Root metabolites of maize seedlings colonized by wild-type Trichoderma virens versus uninoculated roots

Maize seeds were either inoculated with conidia of the root-colonizing endophytic fungus Trichoderma virens Gv29-8 or left uninoculated. The seedlings were then grown hydroponically, and whole root systems were harvested five days after inoculation for untargeted LC-MS profiling in negative ion mode. Maize roots make benzoxazinoids, defensive compounds such as DIMBOA and their glucosides, as well as flavonoids derived from the shikimate and phenylpropanoid pathways.

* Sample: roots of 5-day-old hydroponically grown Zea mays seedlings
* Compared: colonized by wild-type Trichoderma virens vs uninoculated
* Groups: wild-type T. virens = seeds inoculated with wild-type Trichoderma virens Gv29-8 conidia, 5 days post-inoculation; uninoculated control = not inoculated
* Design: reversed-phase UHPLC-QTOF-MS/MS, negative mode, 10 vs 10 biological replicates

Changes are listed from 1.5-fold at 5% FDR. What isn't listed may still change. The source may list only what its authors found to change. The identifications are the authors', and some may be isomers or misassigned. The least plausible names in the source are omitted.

Of 8 compounds tested, 2 were higher and 2 lower in “wild-type T. virens” than in “uninoculated control”.

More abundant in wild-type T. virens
Tricin: 2.1x, 9/10 agree; HDM2BOA-glucoside: 1.8x, 10/10 agree.

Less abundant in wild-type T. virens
Phenylalanine: 2.1x, 10/10 agree; DIBOA-Glc: 1.6x, 9/10 agree.

Colonized roots have more of the flavone tricin and of the benzoxazinoid glucoside HDM2BOA-glucoside. They have less phenylalanine, the entry point of phenylpropanoid and flavonoid synthesis, and less DIBOA-glucoside. Colonized roots also contain fungal hyphae, and only a small set of annotated compounds was compared.